Negative-mode metabolites in intestinal contents of uninfected female C57BL/6 mice given oral saline

Intestinal contents were collected from uninfected female C57BL/6 mice that received saline by mouth. They served as the healthy reference in a study of enteritis caused by enterotoxigenic Escherichia coli K88 and its treatment with RPWP5, a protease-resistant antimicrobial peptide. Metabolites were extracted with methanol, acetonitrile and water, separated by hydrophilic-interaction chromatography and detected in negative ionization mode.

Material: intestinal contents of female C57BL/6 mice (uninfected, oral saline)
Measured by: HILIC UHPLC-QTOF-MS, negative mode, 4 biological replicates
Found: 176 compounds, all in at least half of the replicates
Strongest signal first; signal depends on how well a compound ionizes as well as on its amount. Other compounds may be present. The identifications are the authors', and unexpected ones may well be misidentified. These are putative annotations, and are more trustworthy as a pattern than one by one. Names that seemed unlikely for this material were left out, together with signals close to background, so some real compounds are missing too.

1. Taurocholic acid
2. Taurochenodeoxycholic acid
3. Linoleic acid
4. Cholic acid
5. Phenylalanine
6. Arachidonic acid
7. Leucine
8. Docosahexaenoic acid
9. Palmitic acid
10. Tryptophan
11. Cholesterol sulfate
12. Taurine
13. Tyrosine
14. Glutamic acid
15. Lysine
16. Methionine
17. Valine
18. Glutamine
19. Glucose
20. Arginine
21. Pantothenic acid
22. LPE 18:0
23. Palmitoleic acid
24. PG 16:0_18:1
25. Pyroglutamic acid
26. Uracil
27. Xanthine
28. Proline
29. Malic acid
30. Aspartic acid
31. Citric acid
32. Threonine
33. Uric acid
34. LPE 18:1
35. Sorbitol
36. myo-Inositol
37. Myristic acid
38. FA 20:1
39. Ribose
40. Lactic acid
41. Daidzein 4'-sulfate
42. PG 16:0_18:2
43. LPE 18:2
44. LPE 16:0
45. LPG 16:0
46. Alanine
47. Xylose
48. Glycerophosphoethanolamine
49. Asparagine
50. Chenodeoxycholic acid
51. Uridine
52. Mannose
53. Glycine
54. LPG 18:1
55. dTMP
56. Pentadecanoic acid
57. Serine
58. Glu-Leu
59. Gly-Leu
60. Threonic acid
61. PI 38:4
62. N-Acetylserine
63. LPI 18:0
64. Glu-Val
65. Gly-Phe
66. Glu-Lys
67. Xanthosine
68. N-Acetylglutamic acid
69. Indoxyl sulfate
70. PC 34:3
71. Glu-His
72. 3-Methyl-2-oxobutanoic acid
73. PI 36:4
74. Asp-Glu
75. Glu-Gln
76. FA 24:1
77. Gly-Glu
78. PS 18:0_22:6
79. Phe-Pro
80. N-Acetylneuraminic acid
81. Deoxycholic acid
82. N6-Acetyllysine
83. Ile-Leu
84. Leu-Lys
85. Pseudouridine
86. Gly-His
87. 7-Ketodeoxycholic acid
88. Asn-Gln
89. Galacturonic acid
90. Tyr-Glu
91. PG 32:1
92. Ile-Phe
93. PE 16:0_20:4
94. CMP
95. Deoxycytidine
96. Asn-Asp
97. dAMP
98. Thr-Asp
99. Asn-Ser
100. Cer 18:1;O2/16:0
101. 3-Hydroxybutyric acid
102. His-Ala
103. Val-Asp
104. PI 34:2
105. Lys-Ala
106. Ser-Gly
107. Methionine sulfoxide
108. Ser-Lys
109. UMP
110. Gln-Lys
111. Val-Gly
112. Asn-Thr
113. Thr-Glu
114. Phenyllactic acid
115. Phe-Thr
116. Ser-Glu
117. Ketoleucine
118. Orotic acid
119. 2-Hydroxyglutaric acid
120. Asp-Asp
121. Ser-Asp
122. LPA 18:0
123. PE P-18:0/22:6
124. PI 38:6
125. Mannose 6-phosphate
126. Gly-Thr
127. Genistein
128. Thr-Thr
129. Asn-Ala
130. PC 16:0_16:0
131. PA 18:1_18:1
132. Glu-Pro
133. LPA 16:0
134. Gly-Arg
135. Lys-Glu
136. Deoxyinosine
137. Ser-Thr
138. Leu-Val
139. Asn-His
140. Tyr-Ser
141. Ile-Arg
142. SM 34:1;O2
143. Allantoin
144. Leu-Arg
145. Thr-Ala
146. N-Acetylaspartic acid
147. Ala-Arg
148. Thr-Lys
149. Deoxyguanosine
150. Kynurenine
151. N-Acetylglucosamine 6-phosphate
152. Gly-Asp
153. Pro-Gly
154. Glyceric acid
155. N-Acetylleucine
156. Ser-Ser
157. Asn-Arg
158. GMP
159. Pyruvic acid
160. Ala-Gln
161. Hydroxyisocaproic acid
162. ADP
163. 1-Methyluric acid
164. N-Acetylmethionine
165. Isobutyrylglycine
166. Hydroxyphenyllactic acid
167. Riboflavin
168. Urocanic acid
169. Lys-Lys
170. Phosphoethanolamine
171. PS 38:6
172. NAD+
173. N-Acetyltyrosine
174. IMP
175. UDP-N-acetylglucosamine
176. UDP-glucose

Taurine-conjugated bile acids lead the list, with taurocholic and taurochenodeoxycholic acid ahead of unconjugated cholic acid, as expected because mice conjugate bile acids mainly with taurine. Free amino acids, long-chain fatty acids and many dipeptides follow, consistent with digesting food in the gut lumen. Isoflavones such as daidzein sulfate and genistein most likely come from soy in the chow.